**Metabolites of the human red blood cell fraction compared with whole blood after an overnight fast**

Venous blood from fasting adult volunteers was either quenched whole in cold methanol or first spun gently to separate a red cell fraction, and equal volumes of each were extracted. Both were analysed by hydrophilic-interaction LC-MS in positive ion mode. Whole blood is roughly half plasma, so metabolites held mainly inside erythrocytes are expected to be more concentrated in the packed cell fraction.

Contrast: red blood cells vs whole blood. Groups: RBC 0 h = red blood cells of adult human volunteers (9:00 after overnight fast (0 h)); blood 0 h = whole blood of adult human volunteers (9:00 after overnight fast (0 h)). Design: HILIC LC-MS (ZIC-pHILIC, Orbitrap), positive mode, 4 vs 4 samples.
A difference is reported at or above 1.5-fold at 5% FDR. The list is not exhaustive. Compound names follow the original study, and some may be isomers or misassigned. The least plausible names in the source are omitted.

Of 69 compounds compared, 2 were higher and none lower in “RBC 0 h” than in “blood 0 h”.

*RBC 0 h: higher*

| name | factor | replicates agreeing |
| --- | --- | --- |
| S-Adenosylhomocysteine | 3.6x | 4/4 |
| NAD+ | 1.7x | 4/4 |

S-adenosylhomocysteine and NAD+, both intracellular metabolites that red cells carry in quantity, are higher in the red cell fraction. S-adenosylhomocysteine is the product of methyltransferase reactions, and NAD+ supports glycolysis in erythrocytes. A low-speed spin leaves some plasma and white cells in the red cell fraction.